## Lipids identified in Saccharomyces cerevisiae strains carrying auxin-inducible degron tags

Hundreds of budding yeast strains, each with one metabolic or uncharacterized protein fused to an auxin-inducible degron, were grown in synthetic defined medium and treated briefly with the auxin analogue 5-Ph-IAA. This triggers rapid proteasomal degradation of the tagged protein. Lipids were extracted from the cell pellets and profiled by reversed-phase liquid chromatography–mass spectrometry in positive ion mode. This list gives the lipid names reported across all strains together.

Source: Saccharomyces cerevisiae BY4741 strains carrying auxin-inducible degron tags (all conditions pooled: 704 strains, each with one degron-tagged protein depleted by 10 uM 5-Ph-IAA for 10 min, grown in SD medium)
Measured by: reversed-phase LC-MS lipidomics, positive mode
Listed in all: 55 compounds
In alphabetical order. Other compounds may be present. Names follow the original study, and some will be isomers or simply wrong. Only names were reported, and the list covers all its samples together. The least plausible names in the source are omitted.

CL 68:4
DG 16:0_16:0
DG 16:0_16:1
DG 16:0_18:0
DG 16:0_18:1
DG 16:1_16:1
DG 16:1_18:1
DG 18:0_18:1
DG 18:1_18:1
LPC 16:0
LPC 16:1
LPC 18:0
LPC 18:1
LPE 16:0
LPE 16:1
LPE 18:1
MG 16:0
MG 18:0
PC 28:1
PC 30:0
PC 30:1
PC 30:2
PC 32:0
PC 32:1
PC 32:2
PC 34:0
PC 34:1
PC 34:2
PC 36:1
PC 36:2
PE 30:0
PE 30:1
PE 32:0
PE 32:1
PE 32:2
PE 34:1
PE 34:2
PE 36:2
PS 32:1
PS 32:2
PS 34:1
PS 34:2
TG 14:0_16:0_16:0
TG 14:0_16:0_16:1
TG 14:0_16:1_16:1
TG 16:0_16:0_16:0
TG 16:0_16:0_16:1
TG 16:0_16:0_18:0
TG 16:0_16:0_18:1
TG 16:0_16:1_16:1
TG 16:0_18:0_18:0
TG 16:1_16:1_16:1
TG 16:1_16:1_18:1
TG 16:1_18:1_18:1
TG 18:0_18:1_18:1

Every resolved acyl chain is 14, 16 or 18 carbons long and carries at most one double bond. This fits the fatty acid make-up of S. cerevisiae, which has a single desaturase that makes monounsaturated chains; species with two or more double bonds, such as PC 34:2, are consistent with two monounsaturated chains. Acquisition was in positive mode only, so anionic lipids such as phosphatidylinositol, which ionize better in negative mode, are likely under-represented.